Title: Furaneol sulfate

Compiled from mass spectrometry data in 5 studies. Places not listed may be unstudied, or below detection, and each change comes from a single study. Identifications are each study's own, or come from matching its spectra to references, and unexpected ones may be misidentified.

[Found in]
• urine (Homo sapiens)	3 studies
• blood serum (Homo sapiens)	1 study
• blood plasma (Homo sapiens)	1 study

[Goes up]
• ultra-processed diet vs unprocessed diet (2 weeks each, crossover), in urine (spot and 24-h) of adults in an inpatient feeding trial: 3.7-fold (n=20)